== Metabolite changes in Yulin black duck embryo skin from day 15 to day 21 (negative-mode LC-MS) ==

This comparison contrasts skin from female Yulin black duck embryos at embryonic day 21 with skin at day 15. Duck embryos hatch at about four weeks, so the interval covers the middle to later part of incubation, when skin and feathers mature. Metabolites were measured by untargeted reversed-phase LC-MS in negative ion mode.

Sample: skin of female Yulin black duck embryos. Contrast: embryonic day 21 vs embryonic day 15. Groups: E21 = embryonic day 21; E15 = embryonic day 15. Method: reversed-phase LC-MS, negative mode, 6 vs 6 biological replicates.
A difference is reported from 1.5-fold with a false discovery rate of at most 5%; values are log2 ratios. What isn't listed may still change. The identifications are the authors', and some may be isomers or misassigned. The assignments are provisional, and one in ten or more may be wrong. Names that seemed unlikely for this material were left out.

Of 89 compounds compared, 13 were higher and 10 lower in “E21” than in “E15”.

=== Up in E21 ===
- Tyrosine: +3.5, q=0.006
- FA 18:3: +2.4, q=2e-05
- alpha-D-Glucose: +2.2, q=0.0003
- gamma-Glu-Leu: +1.4, q=0.01
- 3-Hydroxybutyric acid: +1.3, q=0.04
- FA 20:3: +1.2, q=0.01
- FA 20:1: +1.2, q=0.01
- Glyceric acid: +1.2, q=0.04
- FA 20:2: +1.2, q=0.02
- LPC 18:2: +1.2, q=0.05
- Citric acid: +1.1, q=0.05
- 2-Aminoadipic acid: +0.9, q=0.01
- N-Acetylneuraminic acid: +0.9, q=0.03

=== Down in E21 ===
- UDP-glucose: -2.6, q=0.004
- PI 18:0_22:6: -2.0, q=0.01
- Guanosine: -1.6, q=0.0005
- UDP-N-acetylglucosamine: -1.5, q=0.04
- Ribose: -1.4, q=0.0004
- PI 18:0_22:5: -1.4, q=0.04
- PI 36:4: -1.2, q=0.04
- LPI 18:0: -1.1, q=0.03
- LPE 18:0: -0.8, q=0.03
- Cytidine: -0.6, q=0.05

Tyrosine shows the largest rise, together with free linolenic and 20-carbon fatty acids, glucose and glyceric acid. Nucleotide sugars fall, notably UDP-glucose and UDP-N-acetylglucosamine, along with guanosine, ribose and phosphatidylinositols bearing 22-carbon chains.